Metabolite levels in rat liver grafts from control or methionine-choline deficient donors, before and 7 days after transplantation

Donor Lewis rats were fed either a methionine-choline deficient diet, which blocks phosphatidylcholine-dependent export of fat from the liver and produces macrovesicular steatosis, or a matched sufficient control diet for about four weeks. Their livers were sampled at the start of cold ischemia and again 7 days after orthotopic transplantation into normally fed recipients. Metabolites were profiled by reversed-phase UHPLC-MS/MS in positive ion mode.

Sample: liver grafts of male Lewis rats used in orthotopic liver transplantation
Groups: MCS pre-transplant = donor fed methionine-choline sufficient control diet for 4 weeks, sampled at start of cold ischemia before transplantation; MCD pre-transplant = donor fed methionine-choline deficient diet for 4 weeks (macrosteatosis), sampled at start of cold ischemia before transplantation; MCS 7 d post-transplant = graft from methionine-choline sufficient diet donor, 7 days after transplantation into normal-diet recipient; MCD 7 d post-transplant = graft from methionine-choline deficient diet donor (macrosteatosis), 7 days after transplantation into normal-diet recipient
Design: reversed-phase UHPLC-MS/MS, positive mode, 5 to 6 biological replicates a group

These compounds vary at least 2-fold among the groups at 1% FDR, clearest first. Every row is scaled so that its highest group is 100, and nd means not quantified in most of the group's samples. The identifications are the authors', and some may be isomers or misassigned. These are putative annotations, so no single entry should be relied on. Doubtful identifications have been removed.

Name	MCS pre-transplant	MCD pre-transplant	MCS 7 d post-transplant	MCD 7 d post-transplant
Spermine	38	6	100	86
Phosphocholine	44	5	100	84
Hypotaurine	12	8	100	77
CAR 6:0	12	11	100	61
N8-Acetylspermidine	21	33	100	88
FA 22:5	34	76	22	100
LPE 22:4	100	46	26	34
LPE 22:5	100	94	24	49
Bilirubin	30	26	39	100
Kynurenine	33	39	93	100
N2,N2-Dimethylguanosine	44	31	48	100
gamma-Glu-Leu	100	86	40	32
Saccharopine	84	100	36	35

Spermine, N8-acetylspermidine, phosphocholine and hypotaurine are highest in grafts after transplantation from either diet, consistent with the polyamine demand of a regenerating liver. Several polyunsaturated lysophosphatidylethanolamines and gamma-glutamyl-leucine are instead highest before transplantation. Phosphocholine and spermine are lowest in the steatotic grafts before transplantation, and bilirubin peaks in steatotic grafts after transplantation.